# Metabolites in the low-molecular-weight fraction of sterile brain heart infusion broth (negative-ion LC-MS)

Uninoculated brain heart infusion (BHI) broth, a rich medium made from animal tissue infusions and peptone digests, was filtered, passed through a 3 kDa cutoff membrane and freeze-dried before untargeted metabolite profiling. It serves as the baseline for spent medium from the gut bacterium Enterobacter ludwigii, which was studied for protection against chemically induced colitis in mice.

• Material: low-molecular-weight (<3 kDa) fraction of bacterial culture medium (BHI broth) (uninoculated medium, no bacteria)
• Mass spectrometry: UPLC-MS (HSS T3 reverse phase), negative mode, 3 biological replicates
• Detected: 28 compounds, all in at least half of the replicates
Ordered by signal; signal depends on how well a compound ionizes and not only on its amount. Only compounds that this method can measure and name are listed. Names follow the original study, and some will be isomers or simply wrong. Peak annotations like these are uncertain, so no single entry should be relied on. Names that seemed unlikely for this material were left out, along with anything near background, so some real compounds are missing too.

• Hyp-Lys
• Asp-Pro
• Asn-Val
• Histidine
• Ile-Asn
• Gln-Leu
• Inosine
• Guanosine
• Xanthine
• Citric acid
• N2-Acetylornithine
• Gly-Met
• Ser-Met
• Leu-Ala
• Ser-Lys
• Ala-Met
• Gly-His
• Asp-Phe
• Leu-Phe
• Ser-Val
• Thr-Lys
• Phosphoethanolamine
• CMP
• Indolelactic acid
• LPE 18:0
• LPC 18:0
• LPE 18:1
• LPC 16:0

Short dipeptides such as Hyp-Lys, Asp-Pro and Asn-Val lead the list, together with free histidine and purine nucleosides, as expected for a broth built from tissue infusions and protein digests. Lysophospholipids sit at the bottom of the ranking.